**Metabolites in Pseudomonas umsongensis CR14 cells grown with cadmium (LC-MS, positive ion mode)**

Pseudomonas umsongensis CR14 is a cadmium-resistant, pyoverdine-producing soil bacterium. Cells were pregrown in LB broth, washed, and transferred to sodium succinate medium containing 2.0 mg/L cadmium for 20 h. They were then washed, freeze-dried and extracted with acetonitrile–methanol for untargeted LC-MS in positive ion mode.

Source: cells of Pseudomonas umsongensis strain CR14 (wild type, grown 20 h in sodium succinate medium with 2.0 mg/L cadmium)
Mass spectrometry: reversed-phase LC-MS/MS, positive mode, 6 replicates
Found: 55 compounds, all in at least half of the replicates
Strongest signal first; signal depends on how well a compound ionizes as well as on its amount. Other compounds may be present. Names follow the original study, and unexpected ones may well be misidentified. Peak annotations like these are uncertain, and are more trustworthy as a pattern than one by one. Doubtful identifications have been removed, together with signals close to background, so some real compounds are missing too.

PE 16:0_16:1; Nicotinamide; PE 16:1_18:1; Pantothenic acid; Spermidine; N2-Acetylornithine; Valine; GMP; PE 16:1_18:0; Hypoxanthine; cAMP; NAD+; Riboflavin.
Pantetheine; Proline; FAD; PE 16:0_16:0; Adenosine 3',5'-diphosphate; NADP+; GABA; Alanine; Glutamic acid; S-Adenosylhomocysteine; Ile-Asp; Pipecolic acid; Xanthosine 5'-monophosphate.
Diaminopimelic acid; Cytidine; GDP; Adenosine; Val-Glu; Methionine sulfoxide; 5'-Methylthioadenosine; Aspartic acid; Glucosamine 6-phosphate; UMP; Pro-Lys; Pyridoxal 5'-phosphate; N2-Succinylornithine.
6-Phosphogluconic acid; Pro-Arg; Protoporphyrin IX; Urocanic acid; Tyr-Pro; Thymine; Ile-Thr; Asp-Leu; Pro-Leu; Ala-Leu; Val-Gln; Pantetheine 4'-phosphate; 6-Hydroxymethyl-7,8-dihydropterin.
Glutathione disulfide; Phe-Pro; Glucosamine.

Phosphatidylethanolamines and nicotinamide lead the list, followed by pantothenic acid, spermidine and N2-acetylornithine. The list also includes diaminopimelic acid, a peptidoglycan component specific to bacteria, and intermediates of arginine and polyamine metabolism.